Title: Lipids detected in positive ion mode in NIST SRM 1950 human reference plasma

SRM 1950 is a pooled human plasma distributed by the US National Institute of Standards and Technology as a reference for metabolomics and lipidomics. Lipids were extracted with methyl-tert-butyl ether, separated by reversed-phase C18 liquid chromatography and annotated from tandem mass spectra acquired in positive ion mode. The study tested software that normalizes each lipid to a spiked internal standard of the same or a related class.

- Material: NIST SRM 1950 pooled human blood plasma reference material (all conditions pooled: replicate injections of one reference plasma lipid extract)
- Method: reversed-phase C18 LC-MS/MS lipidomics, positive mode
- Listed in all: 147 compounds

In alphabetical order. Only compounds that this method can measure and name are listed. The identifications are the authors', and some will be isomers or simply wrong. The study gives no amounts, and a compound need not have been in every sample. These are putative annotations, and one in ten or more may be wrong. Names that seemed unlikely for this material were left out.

CE 14:0; CE 14:1; CE 15:0; CE 15:1; CE 16:0; CE 16:1; CE 17:0; CE 17:1; CE 18:0; CE 18:1; CE 18:2; CE 18:3; CE 20:0; CE 20:1; CE 20:2; CE 20:3; CE 20:4; CE 20:5; CE 22:0; CE 22:1; CE 22:4; Cer 18:1;O2/14:0; Cer 18:1;O2/16:0; Cer 18:1;O2/18:0; Cer 18:1;O2/18:1; Cer 18:1;O2/20:0; Cer 18:1;O2/22:0.
Cer 18:1;O2/24:0; Cer 18:1;O2/24:1; Cer 18:1;O2/26:0; Cer 18:1;O2/26:1; Cholesterol; DG 30:0; DG 30:1; DG 32:0; DG 32:1; DG 32:2; DG 34:0; DG 34:1; DG 34:2; DG 34:3; DG 34:4; DG 36:0; DG 36:1; DG 36:2; DG 36:3; DG 36:4; DG 36:5; DG 38:0; DG 38:1; DG 38:2; DG 38:3; DG 38:4; DG 38:5.
DG 40:4; DG 40:5; DG 40:6; LPC 14:0; LPC 14:1; LPC 16:0; LPC 16:1; LPC 18:0; LPC 18:1; LPC 18:2; LPC 18:3; LPC 20:1; LPC 20:3; LPC 20:4; LPC 20:5; LPC 22:4; LPC 22:5; LPC 22:6; PC 30:1; PC 32:0; PC 32:1; PC 32:2; PC 34:1; PC 34:2; PC 34:3; PC 36:0; PC 36:1.
PC 36:2; PC 36:3; PC 36:4; PC 36:5; PC 38:1; PC 38:2; PC 38:3; PC 38:4; PC 38:5; PC 38:6; PC 40:3; PC 40:4; PC 40:5; PC 40:6; PC 40:7; PC 40:8; SM 31:0; SM 32:0; SM 32:1; SM 32:2; SM 33:0; SM 33:1; SM 34:0; SM 34:1; SM 34:2; SM 35:0; SM 36:1.
SM 36:2; SM 38:0; SM 38:1; SM 38:2; SM 39:1; SM 39:2; SM 40:0; SM 40:1; SM 40:2; SM 40:3; SM 41:1; SM 41:2; SM 42:1; SM 42:2; SM 42:3; SM 43:2; TG 48:1; TG 48:2; TG 50:0; TG 50:1; TG 50:2; TG 50:3; TG 50:4; TG 52:0; TG 52:1; TG 52:2; TG 52:3.
TG 52:4; TG 52:5; TG 54:0; TG 54:1; TG 54:2; TG 54:3; TG 54:4; TG 54:5; TG 54:6; TG 56:4; TG 56:5; TG 56:6.

The classes found are those carried by plasma lipoproteins: cholesteryl esters, cholesterol, triglycerides, diglycerides, phosphatidylcholines, lysophosphatidylcholines, sphingomyelins and ceramides. Most species are given only as sum compositions, so each name can cover several isomers with different acyl chains. Odd-chain species such as SM 33:1 or CE 17:0 do not match the odd-chain internal standards spiked into the plasma before extraction. The replicates are repeat injections of one extract of a single pooled reference plasma.